**TG 16:0_36:4**

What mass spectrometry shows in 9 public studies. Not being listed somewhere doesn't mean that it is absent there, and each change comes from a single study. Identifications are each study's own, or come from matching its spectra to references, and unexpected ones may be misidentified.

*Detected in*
* blood plasma (Homo sapiens): 2 studies
* N/TERT-1 cells (Homo sapiens): 1 study
* 786-O xenograft tumor (Homo sapiens with Mus musculus): 1 study
* lung (Homo sapiens): 1 study
* blood serum (Homo sapiens): 1 study
* breast cancer cell lines (Homo sapiens): 1 study
* EO771 cells (Mus musculus): 1 study

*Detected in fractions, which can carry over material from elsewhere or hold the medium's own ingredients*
* BV-2 cells, culture medium (Mus musculus): 1 study

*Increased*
* palmitoleic acid (5 µM, 2 days) vs DMSO, in mouse EO771 breast cancer cells: 1.6-fold (n=3)